**Small molecules in mouse fetal liver at embryonic day 15.5**

Livers were dissected from mouse fetuses at embryonic day 15.5 and profiled by reverse-phase liquid chromatography–mass spectrometry in negative ion mode. At this stage the fetal liver is a major site of blood cell formation as well as developing hepatocytes.

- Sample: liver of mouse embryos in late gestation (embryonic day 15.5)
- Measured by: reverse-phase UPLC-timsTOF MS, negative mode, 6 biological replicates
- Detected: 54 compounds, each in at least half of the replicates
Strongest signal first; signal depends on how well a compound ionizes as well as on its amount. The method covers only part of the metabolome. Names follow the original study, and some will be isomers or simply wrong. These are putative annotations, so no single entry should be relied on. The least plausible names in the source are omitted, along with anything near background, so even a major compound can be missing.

| metabolite | seen in |
| --- | --- |
| Inosine | 6/6 |
| Glutathione disulfide | 6/6 |
| IMP | 6/6 |
| Pantothenic acid | 6/6 |
| Palmitic acid | 6/6 |
| UMP | 6/6 |
| Glutathione | 6/6 |
| Tryptophan | 6/6 |
| Uridine | 6/6 |
| Citric acid | 6/6 |
| UDP-N-acetylgalactosamine | 6/6 |
| Adenylosuccinic acid | 6/6 |
| Gluconic acid | 6/6 |
| ADP | 6/6 |
| Taurine | 6/6 |
| Ascorbic acid | 6/6 |
| Tyrosine | 6/6 |
| GMP | 6/6 |
| Arachidonic acid | 6/6 |
| Xanthosine | 6/6 |
| Phenylalanine | 6/6 |
| Stearic acid | 6/6 |
| Vaccenic acid | 6/6 |
| Guanosine | 6/6 |
| Malic acid | 6/6 |
| Leucine | 6/6 |
| Bilirubin | 6/6 |
| GDP | 6/6 |
| N-Acetylglutamic acid | 6/6 |
| Linoleic acid | 6/6 |
| Pyroglutamic acid | 6/6 |
| gamma-Glu-Leu | 6/6 |
| Aspartic acid | 6/6 |
| Hypoxanthine | 6/6 |
| UDP-glucuronic acid | 6/6 |
| Cytidine 3'-monophosphate | 6/6 |
| Threonic acid | 6/6 |
| 16-Hydroxyhexadecanoic acid | 6/6 |
| gamma-Glu-Met | 6/6 |
| Lysine | 6/6 |
| Adenosine | 6/6 |
| Fumaric acid | 6/6 |
| N-Acetylmethionine | 6/6 |
| Histidine | 6/6 |
| Glutamine | 6/6 |
| Pyruvic acid | 6/6 |
| Indolelactic acid | 6/6 |
| N4-Acetylcytidine | 6/6 |
| Azelaic acid | 6/6 |
| Asp-Phe | 6/6 |
| Phenylacetylglycine | 6/6 |
| Cytidine | 3/6 |
| Gly-Ile | 5/6 |
| N-Acetylphenylalanine | 6/6 |

Glutathione disulfide and reduced glutathione rank high, in keeping with the liver's role in glutathione synthesis. Bilirubin, the breakdown product of heme, is also detected, consistent with red cell turnover in this blood-forming organ.